## Small-molecule constituents of Sakishima habu (Protobothrops elegans) venom

Protobothrops elegans is a pitviper native to the southern Ryukyu Islands. Its venom was ultrafiltered to remove proteins, and the small metabolites and peptides were analysed by HILIC LC-MS in both ionization modes. Citrate is a major constituent of viperid venoms, where it holds back venom metalloproteases and phospholipases until the venom is injected.

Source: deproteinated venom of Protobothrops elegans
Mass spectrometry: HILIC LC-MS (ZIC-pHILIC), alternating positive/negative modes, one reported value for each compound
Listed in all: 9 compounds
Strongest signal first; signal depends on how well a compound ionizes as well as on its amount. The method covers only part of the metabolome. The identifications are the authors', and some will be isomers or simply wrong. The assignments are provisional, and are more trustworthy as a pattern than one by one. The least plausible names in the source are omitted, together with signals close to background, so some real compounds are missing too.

| rank | compound |
| --- | --- |
| 1 | Citric acid |
| 2 | Cytidine |
| 3 | Pyroglutamylglutamine |
| 4 | pGlu-Glu |
| 5 | Pro-Pro |
| 6 | 2-Oxoarginine |
| 7 | Creatine |
| 8 | Proline |
| 9 | Imidazoleacetic acid |

Citric acid gives by far the largest signal. Cytidine and two pyroglutamyl dipeptides, pGlu-Gln and pGlu-Glu, follow it. Guanidino compounds and free proline are detected at lower intensities.